## TG 20:2_36:3

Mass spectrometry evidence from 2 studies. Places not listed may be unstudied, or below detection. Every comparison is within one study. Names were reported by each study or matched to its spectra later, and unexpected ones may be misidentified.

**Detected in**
breast cancer cell lines (Homo sapiens); 1 study
EO771 cells (Mus musculus); 1 study

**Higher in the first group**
palmitoleic acid (5 µM, 2 days) vs DMSO [mouse EO771 breast cancer cells]: 4.9× (n=3)